Title: PE 17:0_18:2

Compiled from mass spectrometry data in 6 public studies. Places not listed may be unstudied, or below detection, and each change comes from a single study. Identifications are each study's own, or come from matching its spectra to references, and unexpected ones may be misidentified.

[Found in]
* saliva (Homo sapiens): 1 study
* milk (Mus musculus): 1 study
* heart (Mus musculus): 1 study
* liver (Mus musculus): 1 study
* kidney (Mus musculus): 1 study
* backfat (Sus scrofa): 1 study

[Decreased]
* aged (12 months) vs young (8 weeks), both after ischemia-reperfusion injury — kidneys of male C57BL/6J mice — 1.6× (n=3)